Periphyton metabolites after one hour of 10 µg/L diuron in communities pre-grown with diuron

River periphyton was grown for five weeks in microcosms with 4 µg/L of the herbicide diuron, then slides were exposed for one hour to 10 µg/L diuron or to none. Diuron blocks photosystem II electron transport, stopping photosynthetic carbon fixation in algae and cyanobacteria. Long-term exposure can shift the community toward tolerant species.

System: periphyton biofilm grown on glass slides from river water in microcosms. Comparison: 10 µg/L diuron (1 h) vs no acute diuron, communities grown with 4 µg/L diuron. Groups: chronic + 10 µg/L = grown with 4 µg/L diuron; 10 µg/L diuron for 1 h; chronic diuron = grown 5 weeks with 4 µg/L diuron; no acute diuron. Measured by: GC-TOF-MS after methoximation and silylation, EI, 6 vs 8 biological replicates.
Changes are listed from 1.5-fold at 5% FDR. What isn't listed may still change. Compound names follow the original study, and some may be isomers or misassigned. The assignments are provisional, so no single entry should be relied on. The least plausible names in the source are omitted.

Of 21 compounds tested, 2 were higher and 3 lower in “chronic + 10 µg/L” than in “chronic diuron”.

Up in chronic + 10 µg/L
Compound	Fold	Same direction in	q
Disaccharide	3.5-fold	2/2	0.01
Arabinonolactone	2.5-fold	6/6	0.003

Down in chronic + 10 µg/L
Metabolite	Fold	Same direction in	q
Glucose	11-fold	3/3	0.01
Phosphate	8-fold	6/6	0.001
Galactose	6.1-fold	3/3	0.02

Glucose and galactose fall sharply within an hour, consistent with the loss of freshly fixed carbon when photosynthesis is blocked; phosphate also falls. Arabinonolactone and an unassigned disaccharide rise.